== Polar metabolites in healthy human liver from adolescents and young adults (HILIC, negative ion mode) ==

These are control liver samples, resected from children and young adults without liver disease and drawn from several sources. They served as the healthy comparison for biopsies from patients with Fontan-associated liver disease. That condition is the liver fibrosis that develops years after the Fontan operation for single-ventricle congenital heart disease. Extracts were separated by hydrophilic interaction chromatography and detected by high-resolution mass spectrometry in negative ion mode, which favours acidic and phosphorylated compounds.

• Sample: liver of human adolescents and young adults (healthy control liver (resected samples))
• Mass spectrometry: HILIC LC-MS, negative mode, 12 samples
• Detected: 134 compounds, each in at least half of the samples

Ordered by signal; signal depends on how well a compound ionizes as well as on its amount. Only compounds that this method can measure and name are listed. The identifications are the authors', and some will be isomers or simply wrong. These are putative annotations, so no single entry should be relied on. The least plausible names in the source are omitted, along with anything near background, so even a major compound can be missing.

1. Malic acid
2. Hypoxanthine
3. Lactic acid
4. p-Cresol sulfate
5. Valine
6. Citric acid
7. Uracil
8. Pyruvic acid
9. 2-Oxoglutaric acid
10. PS 18:0_18:1
11. Glycocholic acid
12. N-Acetylaspartic acid
13. Xanthosine
14. Phosphate
15. Glutaric acid
16. Cystine
17. N-Acetylvaline
18. Tauroursodeoxycholic acid
19. 4-Acetamidobutanoic acid
20. PE 18:0_18:2
21. Threonic acid
22. ADP
23. Ribulose 5-phosphate
24. Serine
25. Glucose 1-phosphate
26. Isovalerylglycine
27. Pipecolic acid
28. gamma-Glu-Leu
29. Glycerol
30. 6-Phosphogluconic acid
31. PS 16:0_22:6
32. Glyceric acid
33. Fructose
34. Glucosamine 6-phosphate
35. Fructose 1,6-bisphosphate
36. Palmitic acid
37. Nicotinic acid
38. Phenylalanine
39. Ornithine
40. N-Acetylneuraminic acid
41. Cystathionine
42. FAD
43. FA 20:2
44. 3-Hydroxybutyric acid
45. N-Acetylalanine
46. Glutathione
47. Lysine
48. 2-Oxoadipic acid
49. Adenosine
50. Ala-Gln
51. GABA
52. Aconitic acid
53. N-Acetylmethionine
54. Glutamine
55. Isobutyrylglycine
56. CAR 2:0
57. Linoleic acid
58. Stearic acid
59. Glycolic acid
60. N-Acetylglucosamine 1-phosphate
61. Mannose
62. CDP-choline
63. Succinic acid
64. Pentose
65. 4-Pyridoxic acid
66. 3-Aminoisobutyric acid
67. Phosphoserine
68. Taurine
69. Ala-Ile
70. Asparagine
71. N-Acetylasparagine
72. Orotic acid
73. UDP
74. Citrulline
75. Adenine
76. Androsterone sulfate
77. Xanthine
78. N-Acetylphenylalanine
79. 4-Hydroxyphenylpyruvic acid
80. N-Acetyltryptophan
81. Ascorbic acid
82. gamma-Glu-Val
83. Glutamic acid
84. Uridine or Pseudouridine
85. CMP-N-acetylneuraminic acid
86. Phosphocreatine
87. Deoxycarnitine
88. ADP-ribose
89. Asp-Gln
90. Thymine
91. 4'-Phosphopantothenic acid
92. PG 18:0_18:1
93. Arachidonic acid
94. Ala-Pro
95. Indoxyl sulfate
96. Arachidic acid
97. Glucuronic acid
98. 5-Acetylamino-6-formylamino-3-methyluracil
99. Phosphoenolpyruvic acid
100. Ala-Tyr
101. PI 18:0_22:6
102. PA 16:0_18:2
103. N-Acetyltyrosine
104. Kynurenine
105. 7-Methylxanthine
106. Ala-Met
107. Asn-Phe
108. 12,13-DiHOME
109. CMP
110. Taurolithocholic acid
111. 5-Hydroxyindoleacetic acid
112. Saccharopine
113. Deoxyinosine
114. 13-HODE
115. Asn-Asp
116. Hexitol
117. AMP
118. 9,10-DiHOME
119. Methionine sulfoxide
120. Glycerophosphoglycerol
121. Ergothioneine
122. Histidine
123. Asn-Asn
124. PA 18:0_18:1
125. Cysteine
126. N-Acetylglutamic acid
127. Deoxycytidine
128. 3-Methylhistidine
129. Glycine
130. Carnitine
131. Cytidine
132. Theophylline
133. Glutarylcarnitine
134. Biotin

Malic, lactic, citric, pyruvic and 2-oxoglutaric acids rank high, reflecting glycolysis and the TCA cycle. Hypoxanthine is also prominent, and resected tissue can accumulate purine breakdown products and lactate between removal and freezing. p-Cresol sulfate, a gut-microbial product sulfated in the liver, and glycine-conjugated cholic acid are also detected.